Leaf terpenoids and a flavone glycoside across six months of growth in field-grown yacón (Smallanthus sonchifolius)

Clonal yacón plants were grown in a field in southern Germany from spring to autumn, and the first well-expanded leaf was sampled every 15 days from 15 to 180 days after sprouting. Leaf extracts were profiled by untargeted LC-MS in positive-ion mode. Plant age and season change together in this design, so later collections also saw cooler temperatures and, toward the end, lower solar radiation.

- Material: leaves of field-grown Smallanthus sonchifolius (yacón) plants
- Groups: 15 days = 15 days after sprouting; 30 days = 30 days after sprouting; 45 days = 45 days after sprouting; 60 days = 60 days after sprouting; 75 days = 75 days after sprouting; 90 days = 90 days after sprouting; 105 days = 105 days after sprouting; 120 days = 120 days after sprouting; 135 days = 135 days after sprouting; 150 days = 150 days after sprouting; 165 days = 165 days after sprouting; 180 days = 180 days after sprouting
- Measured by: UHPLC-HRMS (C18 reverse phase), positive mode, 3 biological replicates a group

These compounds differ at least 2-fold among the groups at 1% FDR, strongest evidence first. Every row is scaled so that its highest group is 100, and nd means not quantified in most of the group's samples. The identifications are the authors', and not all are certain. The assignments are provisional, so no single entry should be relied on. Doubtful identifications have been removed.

compound	15 days	30 days	45 days	60 days	75 days	90 days	105 days	120 days	135 days	150 days	165 days	180 days
Pentahydroxymethoxyflavone glycoside	<1	14	89	11	25	37	69	43	100	73	86	66
8beta-Epoxyangeloyloxy-9alpha-ethoxy-14-oxo-acanthospermolide	2	3	7	8	22	27	20	28	76	100	33	21
Uvedalin aldehyde	9	17	12	36	62	62	55	63	78	91	100	35
Longipilin acetate	30	13	34	28	52	70	54	82	75	100	100	92
Enhydrin	49	24	55	45	76	67	80	93	96	100	98	75

Every compound is at or near its lowest in the earliest leaves and peaks between 135 and 165 days. The pentahydroxy-methoxyflavone glycoside is not detected at 15 days, but shows a transient high at 45 days. The sesquiterpene lactones enhydrin and longipilin acetate change less steeply than the others and stay high through the later collections.